**TG 20:4_34:3**

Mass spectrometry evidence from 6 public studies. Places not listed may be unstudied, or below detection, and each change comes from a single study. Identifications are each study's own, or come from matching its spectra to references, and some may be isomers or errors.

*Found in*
N/TERT-1 cells (Homo sapiens) | 1 study
786-O xenograft tumor (Homo sapiens with Mus musculus) | 1 study
blood serum (Homo sapiens) | 1 study
blood plasma (Homo sapiens) | 1 study
breast cancer cell lines (Homo sapiens) | 1 study
EO771 cells (Mus musculus) | 1 study

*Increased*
palmitoleic acid (5 µM, 2 days) vs DMSO — mouse EO771 breast cancer cells — 16× (n=3)